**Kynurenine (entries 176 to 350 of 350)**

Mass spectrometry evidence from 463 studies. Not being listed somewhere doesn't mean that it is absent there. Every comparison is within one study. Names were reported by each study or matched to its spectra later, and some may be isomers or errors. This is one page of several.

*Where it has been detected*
  blood plasma (Macaca mulatta with Plasmodium coatneyi); 1 study
  bone marrow plasma (Macaca mulatta with Plasmodium knowlesi); 1 study
  duodenal contents (Mus musculus); 1 study
  jejunal contents (Mus musculus); 1 study
  ileal contents (Mus musculus); 1 study
  skin (Mus musculus); 1 study
  blood (Mus musculus); 1 study
  dorsal skin (Mus musculus); 1 study
  C2C12 cells (Mus musculus); 1 study
  oral squamous cell carcinoma (Mus musculus); 1 study
  heart left ventricle (Mus musculus); 1 study
  group 2 innate lymphoid cells (Mus musculus); 1 study
  jejunum (Mus musculus); 1 study
  medial prefrontal cortex (Mus musculus); 1 study
  4T1 tumor (Mus musculus); 1 study
  KPC cells (Mus musculus); 1 study
  MSIE cells (Mus musculus); 1 study
  feces (Mus musculus with Saccharomyces boulardii); 1 study
  intestine (Mus musculus); 1 study
  subcutaneous adipose tissue (Mus musculus); 1 study
  colonic contents (Mus musculus); 1 study
  gut contents (Mus musculus); 1 study
  intestinal contents (Mus musculus with Escherichia coli); 1 study
  kidney (Mus musculus); 1 study
  NIH-3T3 cells (Mus musculus); 1 study
  lens (Mus musculus); 1 study
  epididymal white adipose tissue (Mus musculus); 1 study
  skeletal muscle (Mus musculus); 1 study
  visceral white adipose tissue (Mus musculus); 1 study
  prostate (Mus musculus); 1 study
  fetal serum (Mus musculus); 1 study
  embryonic fibroblasts (Mus musculus); 1 study
  peritoneal macrophages (Mus musculus); 1 study
  cerebral cortex (Mus musculus); 1 study
  testis (Mus musculus); 1 study
  blood serum (Oreochromis niloticus); 1 study
  blood plasma (Oryctolagus cuniculus); 1 study
  longissimus dorsi muscle (Oryctolagus cuniculus); 1 study
  abdominal aorta (Oryctolagus cuniculus); 1 study
  grain (Oryza sativa); 1 study
  blood plasma (Ovis aries); 1 study
  colonic contents (Ovis aries); 1 study
  feces (Panthera tigris altaica); 1 study
  gill (Penaeus vannamei); 1 study
  mycelium (Penicillium italicum); 1 study
  hemolymph (Plagiodera versicolora); 1 study
  cultured cells (Prymnesium polylepis); 1 study
  brain (Rattus norvegicus); 1 study
  colon (Rattus norvegicus); 1 study
  esophagus (Rattus norvegicus); 1 study
  kidney (Rattus norvegicus); 1 study
  myocardium (Rattus norvegicus); 1 study
  trigeminal nucleus caudalis (Rattus norvegicus); 1 study
  NRK-49F cells (Rattus norvegicus); 1 study
  gill (Scapharca subcrenata); 1 study
  cultured cells (Schizosaccharomyces pombe); 1 study
  intestine (Seriola dumerili); 1 study
  midgut (Sesamia inferens); 1 study
  liver (Silurus meridionalis); 1 study
  intestinal contents (Siniperca chuatsi); 1 study
  cultured cells (Streptomyces virginiae); 1 study
  biceps femoris muscle (Sus scrofa); 1 study
  cecal content (Sus scrofa); 1 study
  cervix (Sus scrofa); 1 study
  heart (Sus scrofa); 1 study
  Sertoli cells (Sus scrofa); 1 study
  jejunal contents (Sus scrofa); 1 study
  feces (Taeniopygia guttata); 1 study
  pupa (Telenomus remus); 1 study
  fruiting body (Tremella fuciformis); 1 study
  semen (Tursiops truncatus); 1 study
  seminal plasma (Tursiops truncatus); 1 study
  mycelium (Verticillium dahliae); 1 study
  leaf (Vitis vinifera); 1 study
  hindgut (microbial community with Apis mellifera); 1 study
  fermented vegetable (microbial community with Brassica napus with Allium chrysanthum); 1 study
  hindgut (microbial community with Bombus terrestris); 1 study

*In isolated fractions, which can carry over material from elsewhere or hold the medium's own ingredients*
  seawater, dissolved fraction (microbial community); 2 studies
  coral reef seawater, dissolved fraction (microbial community); 2 studies
  cultured cells, culture medium (Acinetobacter lwoffii); 1 study
  cultured cells, culture medium (Enterococcus faecalis); 1 study
  seawater, dissolved metabolites (Gorgonia ventalina); 1 study
  PANC-1 cells, culture medium (Homo sapiens); 1 study
  neurovascular unit-on-a-chip, culture medium (Homo sapiens); 1 study
  Ect1/E6E7 cells, culture medium (Homo sapiens); 1 study
  Ect1/E6E7 cells, culture medium (Homo sapiens with Acinetobacter lwoffii); 1 study
  gastric cancer organoids, culture medium (Homo sapiens); 1 study
  Caco-2 cells, culture medium (Homo sapiens); 1 study
  HepG2 cells, culture medium (Homo sapiens); 1 study
  HCE-T cells, culture medium (Homo sapiens); 1 study
  red blood cells, erythrocytes (Homo sapiens); 1 study
  HepaRG cells, culture medium (Homo sapiens); 1 study
  hepatocytes, culture medium (Homo sapiens); 1 study
  cultured cells, culture medium (Klebsiella aerogenes); 1 study
  bone marrow, blood plasma (Macaca mulatta with Plasmodium knowlesi); 1 study
  cultured cells, culture medium (Morganella morganii); 1 study
  MSIE cells, culture medium (Mus musculus); 1 study
  seawater, dissolved metabolites (Plexaura homomalla); 1 study
  seawater, dissolved metabolites (Porites astreoides); 1 study
  cultured cells, culture medium (Proteus mirabilis); 1 study
  cultured cells, culture medium (Providencia stuartii); 1 study
  seawater, dissolved metabolites (Pseudodiploria strigosa); 1 study
  seawater, dissolved metabolites (Ramicrusta textilis); 1 study
  hepatocytes, culture medium (Rattus norvegicus); 1 study
  cultured cells, culture medium (Saccharomyces cerevisiae); 1 study
  seawater, dissolved metabolites (Siderastrea siderea); 1 study
  cultured cells, culture medium (Staphylococcus aureus); 1 study
  seawater, dissolved organic matter (microbial community with Pleuromamma xiphias); 1 study
  seawater, dissolved metabolites (microbial community); 1 study
  hydrothermal vent fluid, dissolved organic matter (microbial community); 1 study
  coral reef seawater, dissolved organic matter (microbial community); 1 study

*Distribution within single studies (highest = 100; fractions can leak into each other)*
  Homo sapiens: blood plasma 100, blood 66, red blood cells 37

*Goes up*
  monocrotaline-induced PAH vs solvent control, in blood plasma of rats: 1.8x (n=6)
  high-fat high-fructose diet vs basal diet (10 weeks), in blood plasma of male Sprague-Dawley rats: 2.8x (n=6)
  severe Chagas cardiomyopathy vs healthy donors, in human blood plasma: 2x (n=10)
  co-housed with pet store mice (4 weeks) vs specific pathogen-free, BALB/c, in blood serum of BALB/c mice: 2.7x (n=6)
  anemia of chronic renal failure vs healthy controls, in blood serum of adults: 1.5x (n=20)
  cholecystectomy vs sham operation, 6 weeks after surgery, in serum of C57BL/6 mice: 1.6x (n=6)
  gefitinib vs untreated, in NSCLC model, in serum of mice: 1.6x (n=8)
  diabetic kidney disease vs controls, in fasting blood serum from adults: 1.8x (n=8)
  fatal vs asymptomatic COVID-19, in serum of adult COVID-19 patients without major comorbidities: 2.7x (n=16)
  critical vs asymptomatic COVID-19, in serum of adult COVID-19 patients without major comorbidities: 1.7x (n=5)
  acute phase vs recovery phase of severe COVID-19, in human blood serum: 1.7x (n=33)
  end-stage renal disease vs healthy, in blood serum of adults: 2x (n=68)
  middle cerebral artery occlusion stroke vs sham surgery, in brain of rats: 3.9x (n=6)
  left-sided tubular adenocarcinoma vs matched normal colon, in left colon tissue from colorectal cancer patients: 2.8x (n=10)
  right-sided mucinous adenocarcinoma vs normal right colon, in right colon tissue from colorectal cancer patients: 1.8x (n=10)
  nitrogen stress vs nutrient replete, in cultured cells of the raphidophyte Heterosigma akashiwo CCMP2393: 1.8x (n=3)
  nitrogen stress vs nutrient replete, in cultured cells of the haptophyte Prymnesium (Chrysochromulina) polylepis CCMP1757: 3.9x (n=3)
  live P. distasonis culture vs heat-killed inoculum (24 h in BHI), in BHI culture supernatant of Parabacteroides distasonis NSP007: 1.9x (n=3)
  fermentation day 5 vs day 0, in Huang Suan fermented vegetable made from young rapeseed pods and Allium chrysanthum: 2.7x (n=3)
  fermentation day 10 vs day 0, in Huang Suan fermented vegetable made from young rapeseed pods and Allium chrysanthum: 3.8x (n=3)
  fermentation day 15 vs day 0, in Huang Suan fermented vegetable made from young rapeseed pods and Allium chrysanthum: 2.9x (n=3)
  fermentation day 20 vs day 0, in Huang Suan fermented vegetable made from young rapeseed pods and Allium chrysanthum: 4.1x (n=3)
  ERRα knockout vs wild type, in hearts of 15-week-old male FVB mice: 1.9x (n=8)
  ccRCC tumour vs adjacent normal kidney, in surgically resected human kidney tissue from clear cell renal cell carcinoma patients: 9.9x (n=11)
  esca scorched leaves vs healthy vines, in leaves of field-grown Vitis vinifera 'Malvasia Fina' vines: 1.9x (n=6)
  esca scorched vs chlorotic leaves, in leaves of field-grown Vitis vinifera 'Malvasia Fina' vines: 1.8x (n=6)
  intermittent fasting vs control, in liver tissue of mice with MAFLD-associated hepatocellular carcinoma: 6.3x (n=5)
  high-fat diet vs control diet (17 weeks), Klb floxed mice, in liver of mice: 1.6x (n=6)
  7 days after transplantation vs before transplantation, control-diet grafts, in liver grafts of male Lewis rats used in orthotopic liver transplantation: 2.7x (n=6)
  PDAC tumor vs non-tumor pancreatic tissue, in pancreatic tissue from patients with pancreatic ductal adenocarcinoma: 2.2x (n=33)
  Hi-MYC vs wild type, both on control diet, in dorsolateral prostate lobes of 24-week-old FVB mice: 15x (n=6)
  Hi-MYC vs wild type, both on high-fat diet, in dorsolateral prostate lobes of 24-week-old FVB mice: 29x (n=6)
  Gorgonia ventalina exudates vs seawater incubated without organisms, in dissolved metabolites solid-phase extracted from 0.2 µm-filtered Caribbean seawater after 8 h incubation in tanks: 6.2x (n=3)
  Ramicrusta textilis exudates vs seawater incubated without organisms, in dissolved metabolites solid-phase extracted from 0.2 µm-filtered Caribbean seawater after 8 h incubation in tanks: 3.5x (n=3)
  acute wound edge day 7 vs unwounded skin, in skin biopsies from the lower leg of older human adults: 2.1x (n=13)
  acute wound edge day 7 vs day 1, in skin biopsies from the lower leg of older human adults: 2.4x (n=13)
  chronic venous ulcer edge vs unwounded skin, in skin biopsies from the lower leg of older human adults: 7.5x (n=9)
  chronic kidney disease vs healthy, in human urine: 3.2x (n=9)

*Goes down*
  spontaneously hypertensive rats vs Wistar-Kyoto rats, in blood plasma of 40-week-old rats: 1.7x (n=6)
  day of calving vs 21 days prepartum, in blood plasma of multiparous Holstein dairy cows: 1.7x (n=22)
  postnatal day 56 vs postnatal day 21, vehicle-treated, in mid-brain segment including basal ganglia of C57BL/6 mice: 1.7x (n=6)
  200 µM resveratrol (4 h) vs untreated, in myotubes differentiated in culture from mouse C2C12 myoblasts: 1.6x (n=3)
  high-fat diet vs normal chow, both under normal light/dark cycle, in cecal contents of male C57BL/6J mice: 6.1x (n=6)
  fisetin vs untreated, both with DSS-induced colitis, in colon of C57BL/6 mice: 4.1x (n=6)
  confrontation culture with fungal pathogen vs KH13 grown alone, in mycelium of Streptomyces strain KH13 (Streptomyces virginiae) scraped from CPDA plates: 2.5x (n=3)
  definitive endoderm vs pluripotent stem cells, wild type, in definitive endoderm cells differentiated from human pluripotent stem cells vs human pluripotent stem cells: 45x (n=8)
  cefoperazone in drinking water vs clean water, in feces of mice: 3.6x (n=5)
  wild vs captive red deer, in feces of Gansu red deer (Cervus elaphus kansuensis): 7.4x (n=6)
  black rice varieties vs brown rice varieties, in mature unmilled grains of Asian rice (Oryza sativa) varieties: 4.7x (n=4)
  red rice varieties vs brown rice varieties, in mature unmilled grains of Asian rice (Oryza sativa) varieties: 3.3x (n=4)
  high sugar diet (7 days) vs control diet, both refed with glucose, in heads of adult male Drosophila melanogaster (w1118CS): 2.2x (n=5)
  10 µM tebufenpyrad vs DMSO control, 24 h, in culture medium of human HepaRG cells: 2.2x (n=3)
  72 h vs 0 h of medium conditioning by cells, in culture medium of human HepG2 cells: 2.3x (n=3, technical repeats)
  colonized with full BeeCom vs microbiota-deprived, in hindguts of gnotobiotic Apis mellifera carnica worker bees: 1.9x (n=10)
  BeeCom lacking Lactobacillus vs full BeeCom, in hindguts of gnotobiotic Apis mellifera carnica worker bees: 4.2x (n=8)
  Semen Cuscutae flavonoids 120 mg/kg daily vs saline, both under chronic unpredictable mild stress, in hippocampus of male C57BL/6J mice: 2x (n=6)
  postnatal day 3 vs embryonic day 18, in lenses of wild-type C57BL/6J mice: 16x (n=4)
  Malus hupehensis leaf extract (1.68 g/kg, 10 days) vs saline, both with carbon tetrachloride-induced liver injury, in liver of male C57BL/6J mice: 1.7x (n=7)
  sodium butyrate (5 g/L, 1 week) vs untreated, both Scgn knockout, in medial prefrontal cortex of adult male C57BL/6J mice: 2.1x (n=6)

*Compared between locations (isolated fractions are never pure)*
  colonic vs duodenal contents, control mice, in Mus musculus: 7.4x higher (n=6)
  red blood cells vs plasma, after 10 h fasting, in Homo sapiens: 2.3x lower (n=4)
  red blood cells vs plasma, in Homo sapiens: 2.5x lower (n=3)
  red blood cell fraction vs plasma, in Homo sapiens: 2.5x lower (n=4)